ADP (entries 1 to 166 of 333)

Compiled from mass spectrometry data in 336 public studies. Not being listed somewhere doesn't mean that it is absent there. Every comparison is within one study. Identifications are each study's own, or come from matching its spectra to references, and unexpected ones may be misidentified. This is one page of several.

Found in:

  liver (Mus musculus) [25 studies]
  heart (Mus musculus) [9 studies]
  blood (Homo sapiens) [7 studies]
  brain (Mus musculus) [6 studies]
  hippocampus (Mus musculus) [5 studies]
  cultured cells (Saccharomyces cerevisiae) [5 studies]
  cultured cells (Staphylococcus aureus) [5 studies]
  cultured cells (Escherichia coli) [4 studies]
  blood plasma (Mus musculus) [4 studies]
  RAW264.7 cells (Mus musculus) [4 studies]
  bone marrow-derived macrophages (Mus musculus) [4 studies]
  liver (Rattus norvegicus) [4 studies]
  cultured cells (Schizosaccharomyces pombe) [4 studies]
  MDA-MB-231 cells (Homo sapiens) [3 studies]
  cerebral cortex (Mus musculus) [3 studies]
  bone marrow-derived dendritic cells (Mus musculus) [3 studies]
  feces (Mus musculus) [3 studies]
  longissimus dorsi muscle (Ovis aries) [3 studies]
  cultured cells (Salmonella enterica) [3 studies]
  leaf (Camellia sinensis) [2 studies]
  intestinal contents (Cyprinus carpio) [2 studies]
  cultured cells (Helicobacter pylori) [2 studies]
  HepG2 cells (Homo sapiens) [2 studies]
  U2OS cells (Homo sapiens) [2 studies]
  A549 cells (Homo sapiens) [2 studies]
  blood serum (Homo sapiens) [2 studies]
  red blood cells (Homo sapiens) [2 studies]
  cultured cells (Komagataella phaffii) [2 studies]
  intestinal contents (Larimichthys crocea) [2 studies]
  lung (Mus musculus) [2 studies]
  testis (Mus musculus) [2 studies]
  placenta (Mus musculus) [2 studies]
  stomach (Mus musculus) [2 studies]
  tumor-associated macrophages (Mus musculus) [2 studies]
  colon (Mus musculus) [2 studies]
  skeletal muscle (Mus musculus) [2 studies]
  gastrocnemius muscle (Mus musculus) [2 studies]
  liver tumor (Mus musculus) [2 studies]
  kidney (Mus musculus) [2 studies]
  quadriceps muscle (Mus musculus) [2 studies]
  cultured cells (Mycobacterium tuberculosis) [2 studies]
  liver (Oncorhynchus mykiss) [2 studies]
  esophagus (Rattus norvegicus) [2 studies]
  biceps femoris muscle (Sus scrofa) [2 studies]
  bloodstream form (Trypanosoma brucei) [2 studies]
  salivary gland (Aedes aegypti) [1 study]
  cultured cells (Aeromonas veronii) [1 study]
  skin (Ahaetulla prasina) [1 study]
  embryo (Anopheles gambiae) [1 study]
  hindgut (Apis mellifera) [1 study]
  hemolymph (Apis mellifera) [1 study]
  mycelium (Aspergillus fumigatus) [1 study]
  fruiting body (Auricularia heimuer) [1 study]
  coelomic fluid (Azumapecten farreri) [1 study]
  brain (Bombus terrestris) [1 study]
  hemolymph (Bombus terrestris) [1 study]
  whole organism (Bombyx mori) [1 study]
  liver (Bos grunniens) [1 study]
  jejunum (Bos grunniens) [1 study]
  jejunum (Bos grunniens with Escherichia coli) [1 study]
  jejunum (Bos grunniens with Escherichia coli with Pediococcus pentosaceus) [1 study]
  liver (Bos taurus) [1 study]
  MDBK cells (Bos taurus) [1 study]
  colostrum (Bos taurus) [1 study]
  L4/young adult (Caenorhabditis elegans) [1 study]
  copepodite (Calanus helgolandicus with Calanus finmarchicus) [1 study]
  cultured cells (Candida albicans) [1 study]
  cultured cells (Candida glabrata) [1 study]
  ovary (Canis lupus familiaris) [1 study]
  skeletal muscle (Capra hircus) [1 study]
  testis (Capra hircus) [1 study]
  uterus (Capra hircus) [1 study]
  shoot apical meristem (Carica papaya) [1 study]
  seed (Chenopodium album) [1 study]
  seed (Chenopodium formosanum) [1 study]
  seed (Chenopodium quinoa) [1 study]
  cultured cells (Chlorella) [1 study]
  cultured cells (Chlorella sp.) [1 study]
  Vero cells (Chlorocebus aethiops) [1 study]
  cultured cells (Chromochloris zofingiensis) [1 study]
  cultured cells (Comamonas testosteroni) [1 study]
  sperm (Crassostrea gigas) [1 study]
  oocytes (Crassostrea gigas) [1 study]
  CHO cells (Cricetulus griseus) [1 study]
  mycelium (Cytospora chrysosperma) [1 study]
  larva (Danio rerio) [1 study]
  embryo (Danio rerio) [1 study]
  mycelium (Diaporthe nobilis with Bacillus velezensis) [1 study]
  head (Drosophila melanogaster) [1 study]
  brain (Eleutheronema tetradactylum) [1 study]
  intestine (Eleutheronema tetradactylum) [1 study]
  liver (Eleutheronema tetradactylum) [1 study]
  epidermis (Epinephelus fuscoguttatus x Epinephelus lanceolatus) [1 study]
  cultured cells (Euglena gracilis) [1 study]
  fruit (Fragaria × ananassa) [1 study]
  mycelium (Fusarium oxysporum) [1 study]
  lung (Gallus gallus) [1 study]
  lung (Gallus gallus with Avian orthoavulavirus 1) [1 study]
  seminal plasma (Gallus gallus) [1 study]
  breast muscle (Gallus gallus) [1 study]
  cecal contents (Gallus gallus) [1 study]
  cecum (Gallus gallus) [1 study]
  jejunal contents (Gallus gallus) [1 study]
  liver (Gallus gallus) [1 study]
  subcutaneous adipose tissue (Gallus gallus domesticus) [1 study]
  trophozoites (Giardia duodenalis) [1 study]
  trophozoites (Giardia duodenalis with Giardia lamblia virus) [1 study]
  mycelium (Glomerella cingulata) [1 study]
  liver (Homo sapiens) [1 study]
  heart (Homo sapiens) [1 study]
  T47D cells (Homo sapiens) [1 study]
  HCCLM3 cells (Homo sapiens) [1 study]
  myometrium (Homo sapiens) [1 study]
  HAP1 cells (Homo sapiens) [1 study]
  fibroblasts (Homo sapiens) [1 study]
  colorectal tumor (Homo sapiens) [1 study]
  NCI-H28 cells (Homo sapiens) [1 study]
  vagina (Homo sapiens) [1 study]
  brain organoids (Homo sapiens) [1 study]
  HCT116 cells (Homo sapiens) [1 study]
  Huh7 cells (Homo sapiens) [1 study]
  H1792 cells (Homo sapiens) [1 study]
  HK-2 cells (Homo sapiens) [1 study]
  HEK293 cells (Homo sapiens) [1 study]
  stomach (Homo sapiens) [1 study]
  diabetic foot ulcer (Homo sapiens with Staphylococcus aureus) [1 study]
  AGS cells (Homo sapiens) [1 study]
  THLE-2 cells (Homo sapiens) [1 study]
  left atrial appendage (Homo sapiens) [1 study]
  monocytes (Homo sapiens) [1 study]
  CD14+ monocytes (Homo sapiens) [1 study]
  skin fibroblasts (Homo sapiens) [1 study]
  platelets (Homo sapiens) [1 study]
  A549 cells (Homo sapiens with Alphainfluenzavirus influenzae) [1 study]
  pluripotent stem cells (Homo sapiens) [1 study]
  definitive endoderm (Homo sapiens) [1 study]
  Hep3B cells (Homo sapiens) [1 study]
  podocytes (Homo sapiens) [1 study]
  SH-SY5Y cells (Homo sapiens) [1 study]
  colon (Homo sapiens) [1 study]
  A2780/DDP cells (Homo sapiens) [1 study]
  iPSC-derived neurons (Homo sapiens) [1 study]
  H1975 cells (Homo sapiens) [1 study]
  breast (Homo sapiens) [1 study]
  Ramos cells (Homo sapiens) [1 study]
  blood plasma (Homo sapiens) [1 study]
  Calu-3 cells (Homo sapiens) [1 study]
  HEK293T cells (Homo sapiens) [1 study]
  patient-derived xenograft tumor (Homo sapiens with Mus musculus) [1 study]
  embryonic stem cells (Homo sapiens) [1 study]
  U-373MG cells (Homo sapiens) [1 study]
  U-87 MG cells (Homo sapiens) [1 study]
  MIA PaCa-2 cells (Homo sapiens) [1 study]
  SCC13 cells (Homo sapiens) [1 study]
  MCF-7 cells (Homo sapiens) [1 study]
  ciPTEC-14.4 cells (Homo sapiens) [1 study]
  NCI-H295R cells (Homo sapiens) [1 study]
  activated T cells (Homo sapiens) [1 study]
  small cell lung cancer cells (Homo sapiens) [1 study]
  Lu-139 xenograft tumor (Homo sapiens with Mus musculus) [1 study]
  xenograft tumor (Homo sapiens with Mus musculus) [1 study]
  glioblastoma xenograft (Homo sapiens with Mus musculus) [1 study]
  regulatory T cells (Homo sapiens) [1 study]
  ascending aorta (Homo sapiens) [1 study]
  OVCAR-8 cells (Homo sapiens) [1 study]
  786-O cells (Homo sapiens) [1 study]